**Headspace volatile compounds of Sauvignon blanc wines made with different yeasts**

Sauvignon blanc grape must was fermented with one of six non-Saccharomyces yeasts (Torulaspora delbrueckii, Lachancea thermotolerans, Pichia kluyveri, Metschnikowia pulcherrima, Starmerella bacillaris, also known as Candida zemplinina, and Kazachstania aerobia), with Saccharomyces cerevisiae added to finish fermentation, or with S. cerevisiae alone. The finished wines' headspace volatiles were sampled by solid-phase microextraction and separated by comprehensive two-dimensional gas chromatography with time-of-flight mass spectrometry. Non-Saccharomyces yeasts are used in winemaking mainly to change aroma and flavour. The compounds listed here are pooled across all the wines, so they do not show which yeast produced what.

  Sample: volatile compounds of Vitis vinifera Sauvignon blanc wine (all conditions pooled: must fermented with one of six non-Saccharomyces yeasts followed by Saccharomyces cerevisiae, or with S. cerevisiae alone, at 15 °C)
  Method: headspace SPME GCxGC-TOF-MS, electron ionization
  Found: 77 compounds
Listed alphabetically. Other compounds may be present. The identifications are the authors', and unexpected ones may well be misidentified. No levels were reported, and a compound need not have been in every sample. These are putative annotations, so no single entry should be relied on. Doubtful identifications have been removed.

1-Butanol; 1-Decanol; 1-Hexanol; 1-Propanol; 2-Methoxy-4-vinylphenol; 2-Methylbutyl acetate; 2-Methyltetrahydrothiophen-3-one; 2-Phenylethanol; 3-(Methylthio)-1-propanol; 3-(Methylthio)propyl acetate; 3-Ethoxy-1-propanol; 3-Methyl-1-pentanol; 4-Methyl-1-pentanol; 5-Ethoxydihydro-2(3H)-furanone; 9-Decenoic acid; Acetic acid; Acetoin; Butyl acetate; Capric acid; Caproic acid; Caprylic acid; cis-3-Hexenyl acetate; Citronellyl acetate; Decanal; Diethyl 2-hydroxypentanedioate.
Diethyl malate; Ethyl 3-(methylthio)propionate; Ethyl 3-hydroxybutyrate; Ethyl 4-oxobutanoate; Ethyl 9-decenoate; Ethyl decanoate; Ethyl heptanoate; Ethyl hexanoate; Ethyl isobutyrate; Ethyl isopentyl succinate; Ethyl isovalerate; Ethyl lactate; Ethyl laurate; Ethyl nonanoate; Ethyl octanoate; Ethyl palmitate; Ethyl propionate; Furfural; gamma-Butyrolactone; Geraniol; Geranyl acetate; Heptanoic acid; Hexyl acetate; Hexyl butyrate; Hexyl octanoate.
Isoamyl acetate; Isoamyl butyrate; Isoamyl hexanoate; Isoamyl lactate; Isoamyl octanoate; Isoamyl propionate; Isobutyl acetate; Isobutyl butyrate; Isobutyl decanoate; Isobutyl hexanoate; Isobutyric acid; Isopentanol; Isovaleric acid; Limonene; Linalool; Methyl hexanoate; Methyl octanoate; N-Ethylacetamide; Nerol; Nonanal; Octanal; Phenethyl acetate; Phenylacetaldehyde; Propyl acetate; Propyl decanoate.
Propyl hexanoate; Propyl octanoate.

Most of the names are typical yeast fermentation products: ethyl esters of fatty acids such as ethyl hexanoate, octanoate and decanoate, acetate esters such as isoamyl, phenethyl and hexyl acetate, fusel alcohols such as isopentanol and 2-phenylethanol, and medium-chain fatty acids. Grape-derived compounds also appear, including the monoterpenes linalool, geraniol and nerol and the C6 compounds 1-hexanol and cis-3-hexenyl acetate. Identifications rest on library spectral matching, so individual names are tentative.